## Amino acids and biogenic amines in blood plasma of healthy, SARS-CoV-2 seronegative adults

Blood plasma was taken from healthy adult volunteers who had never had COVID-19 symptoms and tested negative for SARS-CoV-2 IgA and IgG antibodies; they served as age- and sex-matched controls in a study of COVID-19 patients. Amino acids and related amines were measured with a targeted LC-MS/MS assay after AccQTag derivatization, using stable-isotope-labelled internal standards and calibration curves for absolute quantification.

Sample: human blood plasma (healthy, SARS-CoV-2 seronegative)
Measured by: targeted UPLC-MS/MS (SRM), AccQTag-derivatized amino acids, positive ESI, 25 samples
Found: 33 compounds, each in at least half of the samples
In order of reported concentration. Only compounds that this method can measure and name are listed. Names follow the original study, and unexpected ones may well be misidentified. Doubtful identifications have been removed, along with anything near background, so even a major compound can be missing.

{"molecule": "Glutamine", "found in": "25/25"}
{"molecule": "Alanine", "found in": "25/25"}
{"molecule": "Valine", "found in": "25/25"}
{"molecule": "Glycine", "found in": "25/25"}
{"molecule": "Proline", "found in": "25/25"}
{"molecule": "Lysine", "found in": "25/25"}
{"molecule": "Leucine", "found in": "25/25"}
{"molecule": "Threonine", "found in": "25/25"}
{"molecule": "Serine", "found in": "25/25"}
{"molecule": "Cystine", "found in": "25/25"}
{"molecule": "Histidine", "found in": "25/25"}
{"molecule": "Arginine", "found in": "25/25"}
{"molecule": "Ornithine", "found in": "25/25"}
{"molecule": "Isoleucine", "found in": "25/25"}
{"molecule": "Tryptophan", "found in": "25/25"}
{"molecule": "Tyrosine", "found in": "25/25"}
{"molecule": "Phenylalanine", "found in": "25/25"}
{"molecule": "Taurine", "found in": "25/25"}
{"molecule": "Asparagine", "found in": "25/25"}
{"molecule": "Glutamic acid", "found in": "23/25"}
{"molecule": "Citrulline", "found in": "25/25"}
{"molecule": "Methionine", "found in": "25/25"}
{"molecule": "2-Aminobutyric acid", "found in": "25/25"}
{"molecule": "3-Methylhistidine", "found in": "25/25"}
{"molecule": "4-Hydroxyproline", "found in": "25/25"}
{"molecule": "Ethanolamine", "found in": "25/25"}
{"molecule": "Sarcosine", "found in": "25/25"}
{"molecule": "1-Methylhistidine", "found in": "25/25"}
{"molecule": "Aspartic acid", "found in": "25/25"}
{"molecule": "3-Aminoisobutyric acid", "found in": "25/25"}
{"molecule": "2-Aminoadipic acid", "found in": "24/25"}
{"molecule": "beta-Alanine", "found in": "25/25"}
{"molecule": "Kynurenine", "found in": "25/25"}

Glutamine clearly dominates, followed by alanine, valine, glycine and proline, and the three branched-chain amino acids all rank among the more abundant species. Glutamic acid is far more abundant than aspartic acid. Kynurenine, the tryptophan breakdown product used as an inflammation marker, sits at the bottom of the list.